Polar metabolites across embryogenesis in Anopheles gambiae after maternal AgTL2 or control knockdown

Female Anopheles gambiae were injected with dsRNA against the triglyceride lipase AgTL2, which mobilizes stored fat, or against GFP as a control, then mated and blood fed. Their embryos were sampled at 4–6, 22–24 and 36–38 hours after laying and analysed by hydrophilic interaction LC-MS. Embryos from AgTL2-silenced mothers receive less stored fat, develop through early stages but mostly fail to hatch.

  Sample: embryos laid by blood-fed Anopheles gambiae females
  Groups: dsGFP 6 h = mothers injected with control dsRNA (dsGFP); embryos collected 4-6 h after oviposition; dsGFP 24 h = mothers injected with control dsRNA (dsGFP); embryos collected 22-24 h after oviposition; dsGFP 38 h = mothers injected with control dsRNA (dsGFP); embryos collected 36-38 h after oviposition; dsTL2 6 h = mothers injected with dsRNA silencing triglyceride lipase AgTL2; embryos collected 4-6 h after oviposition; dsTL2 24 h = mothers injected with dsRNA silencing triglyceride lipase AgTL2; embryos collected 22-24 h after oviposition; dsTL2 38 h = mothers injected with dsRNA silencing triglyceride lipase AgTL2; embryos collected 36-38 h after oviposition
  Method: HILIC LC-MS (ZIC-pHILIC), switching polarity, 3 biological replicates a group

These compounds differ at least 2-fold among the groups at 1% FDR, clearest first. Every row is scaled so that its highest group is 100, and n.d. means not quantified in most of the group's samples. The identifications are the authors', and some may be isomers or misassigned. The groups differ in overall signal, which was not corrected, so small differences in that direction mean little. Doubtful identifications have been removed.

name	dsGFP 6 h	dsGFP 24 h	dsGFP 38 h	dsTL2 6 h	dsTL2 24 h	dsTL2 38 h
N-Acetyltyramine	<1	<1	25	<1	<1	100
Disaccharide	<1	71	100	2	42	20
2-Aminoadipic acid	<1	76	23	<1	59	100
Inositol	1	100	98	3	65	32
Uric acid	4	18	49	4	41	100
Glu-Glu	72	7	13	100	8	5
CDP-choline	5	27	25	6	54	100
Glucosamine 6-phosphate	5	56	28	6	27	100
Uracil	2	11	47	3	25	100
Xanthine	5	25	14	11	52	100
Uridine	3	28	100	14	24	74
N-Acetylhistamine	8	6	95	5	8	100
Cytidine	4	27	74	25	37	100
Tyrosine	12	42	100	21	30	43
Orotic acid	15	2	1	33	12	100
N6,N6,N6-Trimethyllysine	5	95	100	4	55	94
AMP	13	57	100	7	56	52
GMP	10	100	95	5	77	37
Taurine	10	84	100	6	52	71
3-Ureidopropionic acid	5	5	22	5	24	100
Phosphocholine	76	28	15	100	44	46
N6-Acetyllysine	27	96	20	26	100	97
3-Phosphoglyceric acid	8	8	100	51	9	31
CAR 2:0	29	100	73	17	53	34
Choline	16	83	100	20	47	25
N-Acetylglucosamine 1-phosphate	100	25	11	96	29	63
Guanosine	8	12	32	13	35	100
Inosine	14	11	33	43	27	100
CMP	15	100	22	11	70	22
UMP	20	100	7	19	59	13
Phosphoenolpyruvic acid	21	9	100	56	15	51
Serine	72	27	20	100	35	47
Thymidine	44	22	15	100	20	39
Nicotinic acid	34	24	34	32	22	100
Proline	100	85	66	61	33	36
Malic acid	23	100	61	24	82	54
Glutamic acid	100	97	72	61	33	35
Glutathione disulfide	26	78	100	14	38	39
Asparagine	87	46	26	100	68	55
dTMP	100	19	14	58	15	33
Sedoheptulose 7-phosphate	21	89	64	29	51	100
Leucine or Isoleucine	46	69	36	79	74	100
Phenylalanine	57	30	47	100	32	31
Aspartic acid	70	57	29	85	62	100
Hexose phosphate	23	100	52	30	41	29
Cytosine	93	37	32	100	31	47
Valine	56	83	45	86	84	100
Tryptophan	74	29	35	100	33	36
Glutamine	54	60	37	75	100	74
Xanthurenic acid	82	86	45	100	81	72

In both series a disaccharide, inositol and 2-aminoadipic acid rise sharply after the earliest stage, while N-acetyltyramine and N-acetylhistamine peak at the last stage. Purine and pyrimidine breakdown products such as xanthine, uric acid and 3-ureidopropionic acid, as well as orotic acid, are highest in the latest knockdown embryos. Because knockdown embryos eventually fail, late differences may partly reflect arrested or dying embryos.